Fatty acids across carbon sources and transcription factor deletions in Candida auris

Candida auris wild type and two deletion mutants were grown on agar with glucose (YPD) or glycerol (YPG) as the carbon source, and total fatty acids were measured as methyl esters by targeted GC-MS/MS. The gene annotated BCR1 in the sample records encodes a C2H2 zinc finger transcription factor, which the study calls GFC1. Its loss, like growth on glycerol, gives rise to rod-like cells that can later form filaments. MCU1 encodes a regulator needed to use carbon sources other than glucose.

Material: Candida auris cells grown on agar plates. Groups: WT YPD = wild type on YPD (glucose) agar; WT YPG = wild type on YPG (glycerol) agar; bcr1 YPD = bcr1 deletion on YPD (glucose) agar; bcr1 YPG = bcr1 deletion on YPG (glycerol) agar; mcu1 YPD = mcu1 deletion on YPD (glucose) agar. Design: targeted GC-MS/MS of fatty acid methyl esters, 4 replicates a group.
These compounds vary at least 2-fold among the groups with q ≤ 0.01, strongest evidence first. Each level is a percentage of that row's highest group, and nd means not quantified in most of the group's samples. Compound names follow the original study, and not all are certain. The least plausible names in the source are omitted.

Linoleic acid: WT YPD = 6, WT YPG = 44, bcr1 YPD = 17, bcr1 YPG = 100, mcu1 YPD = 3; Oleic acid: WT YPD = 14, WT YPG = 53, bcr1 YPD = 25, bcr1 YPG = 100, mcu1 YPD = 5; Palmitoleic acid: WT YPD = 26, WT YPG = 53, bcr1 YPD = 48, bcr1 YPG = 100, mcu1 YPD = 17; Palmitic acid: WT YPD = 46, WT YPG = 72, bcr1 YPD = 70, bcr1 YPG = 100, mcu1 YPD = 30; Stearic acid: WT YPD = 46, WT YPG = 73, bcr1 YPD = 63, bcr1 YPG = 100, mcu1 YPD = 32; Lauric acid: WT YPD = 52, WT YPG = 43, bcr1 YPD = 100, bcr1 YPG = 53, mcu1 YPD = 77.

Linoleic, oleic and palmitoleic acids reach their highest levels in the bcr1 deletion on glycerol. In both glycerol groups these unsaturated acids rise more, relative to the wild type on glucose, than palmitic and stearic acids do. The mcu1 deletion on glucose has the lowest levels of most fatty acids, while lauric acid peaks in the bcr1 deletion on glucose.